## Culture supernatant of human THP-1 monocytic cells exposed to live Lactobacillus crispatus versus unexposed cells

THP-1 is a human monocytic leukaemia cell line commonly used as a model of monocytes. The cells, in RPMI 1640 medium, were exposed to live Lactobacillus crispatus, a vaginal commensal associated with reproductive health. The culture medium was then profiled for small molecules and compared with medium from cells left unexposed.

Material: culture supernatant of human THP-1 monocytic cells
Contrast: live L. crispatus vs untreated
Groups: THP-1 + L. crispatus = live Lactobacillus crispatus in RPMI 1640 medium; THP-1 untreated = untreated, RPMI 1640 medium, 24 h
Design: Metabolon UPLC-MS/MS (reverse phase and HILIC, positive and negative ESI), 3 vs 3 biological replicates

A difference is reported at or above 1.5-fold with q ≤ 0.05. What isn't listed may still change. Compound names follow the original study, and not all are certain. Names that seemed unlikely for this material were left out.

Of 235 compounds tested, 6 were higher and none lower in “THP-1 + L. crispatus” than in “THP-1 untreated”.

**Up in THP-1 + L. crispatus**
compound,fold,replicates_agreeing,q
Nicotinic acid,14×,3/3,0.001
N-Formylmethionine,13×,3/3,0.001
Mevalonic acid,9.6×,3/3,0.002
4-Hydroxyphenyllactic acid,3.2×,3/3,0.008
N1-Acetylspermidine,2.3×,3/3,0.01

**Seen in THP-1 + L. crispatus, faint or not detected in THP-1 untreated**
molecule,replicates_detected
Phenyllactic acid,3/3

Few compounds change, and they include phenyllactate and 4-hydroxyphenyllactate, typical lactic acid bacterial products, together with N-formylmethionine, mevalonate and nicotinate. Medium incubated with L. crispatus alone shows much the same pattern, so these changes largely reflect bacterial metabolism rather than a response of the monocytic cells.